## Vaccenic acid

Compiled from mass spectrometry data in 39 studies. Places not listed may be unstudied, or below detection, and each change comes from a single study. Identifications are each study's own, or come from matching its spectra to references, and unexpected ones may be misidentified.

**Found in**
  feces (Homo sapiens) — 9 studies
  blood serum (Mus musculus) — 4 studies
  cecal contents (Mus musculus) — 3 studies
  liver (Mus musculus) — 2 studies
  feces (Mus musculus) — 2 studies
  abdomen (Apis mellifera) — 1 study
  rumen fluid (Bos taurus) — 1 study
  carcass (Drosophila melanogaster) — 1 study
  gut (Drosophila melanogaster) — 1 study
  liver (Eleutheronema tetradactylum) — 1 study
  cultured cells (Escherichia coli) — 1 study
  blood serum (Homo sapiens) — 1 study
  nasal cavity (Homo sapiens) — 1 study
  biliary organoids (Homo sapiens) — 1 study
  semen (Homo sapiens) — 1 study
  cultured cells (Klebsiella pneumoniae) — 1 study
  hematopoietic stem cells (Mus musculus) — 1 study
  placenta (Mus musculus) — 1 study
  brain (Mus musculus) — 1 study
  stomach (Mus musculus) — 1 study
  colon contents (Mus musculus) — 1 study
  gut contents (Mus musculus) — 1 study
  macrophages (Mus musculus) — 1 study
  articular cartilage (Mus musculus) — 1 study
  blood serum (Oreochromis niloticus) — 1 study
  rumen contents (Ovis aries) — 1 study
  hepatopancreas (Penaeus vannamei) — 1 study
  blood serum (Sus scrofa) — 1 study
  feces (Sus scrofa) — 1 study

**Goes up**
  blood serum of multiparous Simmental cows; estrus vs nonestrus: 7.9× (n=6)
  cells of the clinical Escherichia coli isolate MS14384; pooled human serum vs RPMI medium (2 h): 3× (n=6)
  cells of the clinical Escherichia coli isolate MS14386; pooled human serum vs RPMI medium (2 h): 1.6× (n=6)
  cells of the clinical Escherichia coli isolate MS14387; pooled human serum vs RPMI medium (2 h): 2× (n=6)

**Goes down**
  blood serum of C57BL/6 mice with cerulein-induced acute pancreatitis; Saccharomyces boulardii vs none, both with acute pancreatitis: 2× (n=6)
  feces of people taking metformin; high vs low responders to metformin: 2× (n=23)
  liver of mouse embryos in late gestation; embryonic day 19.5 vs 15.5: 2.7× (n=6)